Title: HexCer 18:1;O2/14:0

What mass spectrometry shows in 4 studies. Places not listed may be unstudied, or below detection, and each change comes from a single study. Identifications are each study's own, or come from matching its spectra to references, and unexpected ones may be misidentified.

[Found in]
  HEK293T cells (Homo sapiens) — 1 study
  AGS cells (Homo sapiens) — 1 study
  EO771 cells (Mus musculus) — 1 study
  blubber (Tursiops truncatus) — 1 study

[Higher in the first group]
  C6-ceramide vs DMSO, uninfected cells, in human AGS gastric carcinoma cells: 18-fold (n=3)
  C6-ceramide vs DMSO, EBV-infected cells, in human AGS gastric carcinoma cells: 62-fold (n=3)

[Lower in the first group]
  Epstein-Barr virus infected vs uninfected, both untreated, in human AGS gastric carcinoma cells: 4.6-fold (n=3)
  Epstein-Barr virus infected vs uninfected, both DMSO-treated, in human AGS gastric carcinoma cells: 3.4-fold (n=3)